**SPB 18:1;O2**

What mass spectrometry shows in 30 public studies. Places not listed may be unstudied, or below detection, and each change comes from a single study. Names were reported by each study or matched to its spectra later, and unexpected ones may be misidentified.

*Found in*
• heart (Mus musculus)  2 studies
• liver (Mus musculus)  2 studies
• coelomic fluid (Azumapecten farreri)  1 study
• HCT116 cells (Homo sapiens)  1 study
• blood plasma (Homo sapiens)  1 study
• colorectal tumor (Homo sapiens)  1 study
• NCI-H460 cells (Homo sapiens)  1 study
• HEC-1-B cells (Homo sapiens)  1 study
• blood serum (Homo sapiens)  1 study
• 786-O xenograft tumor (Homo sapiens with Mus musculus)  1 study
• cortical organoids (Homo sapiens)  1 study
• saliva (Homo sapiens)  1 study
• cerebral cortex (Homo sapiens)  1 study
• PANC-1 cells (Homo sapiens)  1 study
• SW1990 cells (Homo sapiens)  1 study
• cecal contents (Mus musculus)  1 study
• heart left ventricle (Mus musculus)  1 study
• blood serum (Mus musculus)  1 study
• skin wound (Mus musculus)  1 study
• blood plasma (Mus musculus)  1 study
• skin (Mus musculus)  1 study
• colon (Mus musculus)  1 study
• C2C12 cells (Mus musculus)  1 study
• colon contents (Mus musculus)  1 study
• colon contents (Mus musculus with Toxoplasma gondii)  1 study
• feces (Mus musculus)  1 study
• bone marrow-derived megakaryocytes (Mus musculus)  1 study
• left ventricle (Papio anubis)  1 study
• blood plasma (Rattus norvegicus)  1 study
• liver (Sus scrofa)  1 study

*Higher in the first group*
• megakaryocytes differentiated in culture with thrombopoietin from bone marrow cells of adult C57BL/6J mice; day 3 vs day 1 of megakaryocyte differentiation: 5.6× (n=3)
• megakaryocytes differentiated in culture with thrombopoietin from bone marrow cells of adult C57BL/6J mice; day 7 vs day 1 of megakaryocyte differentiation: 4.6× (n=3)

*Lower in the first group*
• human HCT116 colorectal cancer cells; ECI2 overexpression vs negative control vector: 1.7× (n=3)
• human SW1990 pancreatic cancer cells; JTC801 (3.5 µM, 12 h) vs untreated: 6.3× (n=6)